Neurotransmitter-related metabolites in the brain-side medium of a human neurovascular unit-on-a-chip

A microfluidic chip was built to mimic the human blood-brain barrier, with brain microvascular endothelial cells lining a vascular channel and astrocytes and microglia on the brain side. The medium from the brain-side compartment was collected from chips that were not exposed to gut microbial metabolites. It was measured with a targeted panel of neurotransmitters and their precursors and breakdown products, each matched to an authentic standard.

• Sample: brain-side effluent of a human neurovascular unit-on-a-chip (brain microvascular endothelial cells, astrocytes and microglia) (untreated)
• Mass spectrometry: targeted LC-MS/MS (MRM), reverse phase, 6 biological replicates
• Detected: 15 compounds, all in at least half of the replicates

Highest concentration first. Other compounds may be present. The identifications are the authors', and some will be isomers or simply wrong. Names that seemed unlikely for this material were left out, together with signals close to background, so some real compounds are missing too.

Glutamine; Tyrosine; Glutamic acid; Tryptophan; GABA; Histidine; Levodopa; Dopamine; Kynurenine; Kynurenic acid; Epinephrine; Xanthurenic acid; Picolinic acid; Acetylcholine; Histamine.

Glutamine, tyrosine, glutamate and tryptophan lead the list. These are amino acids supplied in culture medium, so their ranking largely reflects the medium rather than production by the cells.